Lipids of inguinal white adipose tissue from adult female Kunming mice

Inguinal white adipose tissue is the main subcutaneous fat depot of rodents. It was sampled here from 32-week-old female Kunming outbred mice. Lipids were profiled by untargeted reversed-phase LC-MS in negative-ion mode, which detects free fatty acids and phospholipid classes well but triglycerides poorly.

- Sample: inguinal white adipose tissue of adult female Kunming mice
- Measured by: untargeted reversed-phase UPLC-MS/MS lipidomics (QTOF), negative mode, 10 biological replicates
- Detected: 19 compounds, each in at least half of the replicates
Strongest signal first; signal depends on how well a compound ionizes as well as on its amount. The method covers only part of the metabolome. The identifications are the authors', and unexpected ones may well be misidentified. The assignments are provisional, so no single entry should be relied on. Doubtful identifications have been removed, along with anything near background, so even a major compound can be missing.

1. Linoleic acid
2. Oleic acid
3. PE P-18:0_22:6
4. PS 18:0_20:4
5. PE P-18:0/22:4
6. LPE 18:0
7. Taurine
8. Docosahexaenoic acid
9. PE 16:0_18:2
10. PA 18:1_18:1
11. LPE 18:1
12. alpha-Linolenic acid
13. Stearic acid
14. Palmitic acid
15. LPI 18:0
16. Phenylalanine
17. 9,10-DiHOME
18. Palmitoleic acid
19. FA 20:3; detected in 9 of 10

Free linoleic and oleic acids dominate, with linoleic acid slightly ahead; in rodents, the linoleic acid content of fat largely follows the dietary oils. Ethanolamine plasmalogens carrying docosahexaenoic or adrenic acid rank high, and free DHA is also detected.